== Effect of the AMPK activator A769662 on lipids of erastin-treated mouse embryonic fibroblasts (negative ion mode) ==

SV40 large T-immortalized mouse embryonic fibroblasts were exposed for 8 h to the ferroptosis inducer erastin, either alone or together with the AMPK activator A769662. Lipids were then measured by reversed-phase LC-MS in negative ion mode. Erastin inhibits cystine import and so depletes glutathione, which leads to lethal lipid peroxidation. AMPK activation inhibits acetyl-CoA carboxylase and thereby limits fatty acid synthesis and elongation.

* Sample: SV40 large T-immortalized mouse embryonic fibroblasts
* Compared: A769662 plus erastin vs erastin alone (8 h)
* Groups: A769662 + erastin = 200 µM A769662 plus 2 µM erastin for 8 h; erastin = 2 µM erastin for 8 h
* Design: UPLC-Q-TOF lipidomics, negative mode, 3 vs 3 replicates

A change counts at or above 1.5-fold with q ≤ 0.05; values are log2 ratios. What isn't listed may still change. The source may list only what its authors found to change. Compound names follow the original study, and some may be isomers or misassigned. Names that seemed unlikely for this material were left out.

Of 84 compounds compared, none was higher and 26 lower in “A769662 + erastin” than in “erastin”.

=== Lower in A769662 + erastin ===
compound,log2_fold_change,replicates_agreeing
FA 22:4,-1.2,3/3
FA 22:3,-1.2,3/3
FA 22:5,-1.1,3/3
Arachidic acid,-1.0,3/3
FA 22:6,-1.0,3/3
Behenic acid,-1.0,3/3
FA 22:1,-1.0,3/3
Cer 18:1;O2/22:1,-1.0,3/3
FA 18:2,-1.0,3/3
FA 20:1,-0.9,3/3
FA 20:4,-0.9,3/3
FA 24:1,-0.9,3/3
FA 22:2,-0.9,3/3
FA 20:5,-0.9,3/3
FA 16:1,-0.9,3/3
FA 20:3,-0.8,3/3
FA 18:1,-0.8,3/3
PI 18:0_20:3,-0.8,3/3
Lignoceric acid,-0.7,3/3
PS 18:0_18:2,-0.7,3/3
PI 18:0_22:4,-0.7,3/3
Palmitic acid,-0.7,3/3
Myristic acid,-0.6,3/3
Cer 18:1;O2/14:0,-0.6,3/3
PC 18:1_20:5,-0.6,3/3
Cer 18:2;O2/16:0,-0.6,3/3

All changes are decreases, and free fatty acids dominate them, spanning saturated (palmitic, arachidic, behenic, lignoceric) and polyunsaturated (20:4, 20:5, 22:4–22:6) species. A few PUFA-containing phosphatidylinositols and several ceramides are also lower. A769662 at this concentration may have effects beyond AMPK.